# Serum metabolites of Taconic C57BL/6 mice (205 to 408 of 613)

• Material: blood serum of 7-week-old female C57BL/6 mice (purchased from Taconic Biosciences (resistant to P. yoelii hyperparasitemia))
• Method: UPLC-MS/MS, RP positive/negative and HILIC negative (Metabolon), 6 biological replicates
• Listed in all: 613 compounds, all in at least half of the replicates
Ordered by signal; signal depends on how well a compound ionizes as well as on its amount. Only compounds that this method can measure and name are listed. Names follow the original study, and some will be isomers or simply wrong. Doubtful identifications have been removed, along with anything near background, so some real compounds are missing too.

Metabolite	Detected in
Acetylglycine	6/6
PC 18:2_18:3 (tentative)	6/6
PI 16:0_18:2	6/6
SM 38:1;O2 (tentative)	6/6
CAR 16:1 (tentative)	6/6
SM 18:0;O2/16:0 (tentative)	6/6
S1P	6/6
PC P-16:0/20:4 (tentative)	6/6
gamma-Glu-Lys	6/6
Stearidonic acid	6/6
Cholic acid	6/6
CAR 10:1	6/6
Ethylmalonic acid	6/6
N-Acetylglutamine	6/6
LPE 18:1	6/6
Ketoleucine	6/6
14-HDoHE or 17-HDoHE	6/6
SM 18:1;O2/18:1 or SM 18:2;O2/18:0	6/6
Fumaric acid	6/6
DG 16:0_18:2 (tentative)	6/6
gamma-Glu-Met	6/6
gamma-Glu-Thr	6/6
N-Acetylhistidine	6/6
2-Hydroxystearic acid	6/6
5-Hydroxylysine	6/6
Daidzein sulfate	6/6
1-Methylnicotinamide	6/6
S-Methylmethionine	6/6
LPI 18:0	6/6
1-Methyl-4-imidazoleacetic acid	6/6
HexCer 18:1;O2/18:0	6/6
CAR 4:0;OH	6/6
PE P-18:0/18:2 (tentative)	6/6
CAR 5:0	6/6
FA 22:1	6/6
Glycerol	6/6
PE P-16:0/20:4 (tentative)	6/6
DG 18:2_22:6 (tentative)	6/6
4-Hydroxyphenyllactic acid	6/6
N-Acetylalanine	6/6
Pseudouridine	6/6
Ascorbic acid	6/6
DG 18:2_20:4 (tentative)	6/6
Orotidine	6/6
N-Acetylthreonine	6/6
Imidazolepropionic acid	6/6
N-Acetylglutamic acid	6/6
3-Methylhistidine	6/6
DG 18:2_18:2 (tentative)	6/6
7-Methylguanine	6/6
Catechol sulfate	6/6
CAR 6:0	6/6
Xanthine	6/6
CAR 8:0	6/6
Fructose	6/6
N-Acetyltaurine	6/6
Histamine	6/6
Spermidine	6/6
SM 39:1;O2 (tentative)	6/6
Nonanoic acid	6/6
gamma-Glu-Val	6/6
PC P-16:0/18:2 (tentative)	6/6
Uracil	6/6
LPC 24:0	6/6
Capric acid	6/6
Cer 18:1;O2/16:0	6/6
Glutathione disulfide	6/6
gamma-Glu-Tyr	6/6
Taurocholic acid	6/6
Tauromuricholic acid	6/6
3-Methyl-2-oxobutanoic acid	6/6
2-Oxoadipic acid	6/6
DG 18:1_18:1 (tentative)	6/6
12-HEPE	6/6
SM 18:1;O2/14:0 or SM 16:1;O2/16:0 (tentative)	6/6
4-Hydroxyphenylpyruvic acid	6/6
N-Acetylphenylalanine	6/6
Ribonic acid	5/6
N-Acetyltryptophan	6/6
CAR 12:0	6/6
16-Hydroxyhexadecanoic acid	6/6
gamma-Glu-Leu	6/6
MG 16:1 (tentative)	6/6
SM 35:1;O2	6/6
PI 18:1_18:2 (tentative)	5/6
Tricarballylic acid	6/6
N-Acetylglucosamine or N-Acetylgalactosamine	6/6
PE 16:0_20:4 (tentative)	6/6
LPI 18:2 (tentative)	6/6
13-HODE or 9-HODE	6/6
N-Acetylasparagine	6/6
2-Aminoadipic acid	6/6
Methylsuccinic acid	6/6
Nicotinic acid riboside	6/6
N5-Acetylornithine	6/6
3-Hydroxystearic acid	6/6
2-Aminophenol sulfate	6/6
N-Acetylmethionine	6/6
N-Acetylarginine	6/6
Picolinic acid	6/6
3-Hydroxyisovaleric acid	6/6
Caproic acid	6/6
Uridine	6/6
Cystathionine	6/6
Glycerophosphoinositol (tentative)	6/6
Imidazoleacetic acid	6/6
4-Vinylphenol sulfate	6/6
N-Acetylleucine	6/6
N1-Methyl-2-pyridone-5-carboxamide	6/6
Sphinganine 1-phosphate	6/6
3-Hydroxymyristic acid	6/6
epsilon-(gamma-Glutamyl)lysine	6/6
Maleic acid	6/6
3-Hydroxyhexadecanoic acid	6/6
Betonicine	6/6
CAR 10:0	6/6
Cysteine	6/6
LPC P-16:0 (tentative)	6/6
S-Sulfocysteine	6/6
Cystine	6/6
Hippuric acid	6/6
N6-Carboxymethyllysine	6/6
3-Hydroxydodecanoic acid	6/6
gamma-Glu-Ile (tentative)	6/6
Glycerophosphoethanolamine	6/6
Hexanoylglycine	6/6
Ribose	6/6
MG 18:3	6/6
Palmitoylethanolamide	6/6
Sarcosine	5/6
Corticosterone	6/6
gamma-Glu-His	6/6
Caprylic acid	5/6
Salicylic acid	6/6
Adenine	6/6
DG 18:2_18:3 (tentative)	6/6
5-Methyl-2'-deoxycytidine	6/6
SM 18:0;O2/22:0 (tentative)	6/6
Deoxycholic acid	6/6
Thymidine	6/6
Pro-Gly	6/6
p-Cresol glucuronide (tentative)	6/6
12,13-DiHOME	6/6
Deoxyuridine	6/6
PC P-16:0/16:0 (tentative)	6/6
FA 12:1	6/6
MG 20:4	6/6
Gluconic acid	6/6
Cytosine	6/6
Sphingosine	6/6
PE 16:0_18:2	6/6
4-Hydroxybutyric acid	5/6
3-Hydroxydecanoic acid	6/6
2-Hydroxydecanoic acid	6/6
Caffeic acid sulfate	6/6
5'-Methylthioadenosine	6/6
Mevalonolactone	5/6
1-Methyladenosine	6/6
2-Hydroxybutyric acid or 2-Hydroxyisobutyric acid	6/6
gamma-Glu-Phe	6/6
4-Pyridoxic acid	6/6
Behenic acid (tentative)	6/6
N-Methylpipecolic acid	6/6
Imidazolelactic acid	6/6
PC P-16:0/18:1 (tentative)	6/6
DG 16:0_18:1 (tentative)	6/6
Cer 18:1;O2/18:0 (tentative)	6/6
Oleoyl ethanolamide	6/6
Xanthurenic acid	6/6
2-Hydroxyadipic acid	6/6
2-Hydroxy-3-methylbutyric acid	6/6
LPE 18:0 (tentative)	6/6
PE P-16:0/18:1 (tentative)	6/6
DG 18:0_18:2 (tentative)	6/6
Arabitol or Xylitol	6/6
N-Acetyltyrosine	6/6
FA 22:2	6/6
5-Methylcytidine	6/6
LPE P-16:0 (tentative)	6/6
DG 18:1_20:4 (tentative)	6/6
Benzoic acid	5/6
DG 16:1_18:2 (tentative)	6/6
gamma-Tocopherol or beta-Tocopherol	6/6
7alpha-Hydroxy-3-oxo-4-cholestenoic acid	6/6
PI 16:0_18:1 (tentative)	6/6
PE P-16:0/18:2 (tentative)	6/6
3-Hydroxyoctanoic acid	6/6
LPG 18:2 (tentative)	6/6
3-(3-Hydroxyphenyl)propanoic acid	6/6
N6-Acetyllysine	6/6
Thiamine	6/6
PE 18:0_18:1	6/6
2-Oxoarginine (tentative)	6/6
Desaminotyrosine	6/6
Dihydrothymine	6/6
Ursodeoxycholic acid	6/6
Homostachydrine (tentative)	6/6
Isovalerylglycine	6/6
Anserine	6/6
Methionine sulfone	6/6
4-Methylcatechol sulfate	6/6
gamma-Glu-Trp	6/6
Biliverdin	6/6
Ferulic acid 4-sulfate	6/6